Metabolites detected in blood plasma of healthy dogs by GC-MS

Heparinized blood plasma was collected after an overnight fast from healthy client-owned dogs weighing over 20 kg, both young adults and seniors. All dogs had eaten the same commercial diet for several weeks beforehand. Polar metabolites were extracted with cold methanol and water, derivatized by methoximation and trimethylsilylation, and identified by gas chromatography–mass spectrometry against an in-house library of about 120 compounds.

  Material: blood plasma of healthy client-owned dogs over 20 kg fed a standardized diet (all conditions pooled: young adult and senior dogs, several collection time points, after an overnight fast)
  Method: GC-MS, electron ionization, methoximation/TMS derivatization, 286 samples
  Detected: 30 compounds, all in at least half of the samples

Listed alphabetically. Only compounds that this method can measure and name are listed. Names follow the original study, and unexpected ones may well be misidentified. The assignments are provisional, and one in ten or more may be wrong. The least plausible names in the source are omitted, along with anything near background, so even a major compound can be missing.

  3-Hydroxybutyric acid | seen in 282 of 286
  Alanine | seen in 261 of 286
  Cholesterol
  Citric acid
  Ethanolamine | seen in 269 of 286
  Fructose | seen in 280 of 286
  Glutamic acid | seen in 255 of 286
  Glutamine | seen in 155 of 286
  Glyceric acid | seen in 279 of 286
  Glycerol | seen in 276 of 286
  Glycine | seen in 274 of 286
  Heptadecanoic acid | seen in 254 of 286
  Leucine | seen in 162 of 286
  Linoleic acid | seen in 279 of 286
  Lysine | seen in 251 of 286
  Methionine | seen in 242 of 286
  myo-Inositol
  Oleic acid
  Palmitic acid
  Phenylalanine | seen in 275 of 286
  Pyroglutamic acid
  Ribose | seen in 224 of 286
  Serine
  Stearic acid
  Succinic acid
  Threonic acid | seen in 283 of 286
  Threonine | seen in 284 of 286
  Tyrosine | seen in 229 of 286
  Urea
  Valine

The detected set spans the main classes that this targeted GC-MS library covers: amino acids, including glycine, tyrosine and methionine; long-chain fatty acids and cholesterol; citric and succinic acids from the TCA cycle; the ketone body 3-hydroxybutyric acid; sugars and polyols; and urea. The list is not ranked by abundance. The 286 replicates come from about 106 dogs, so they are not all independent individuals.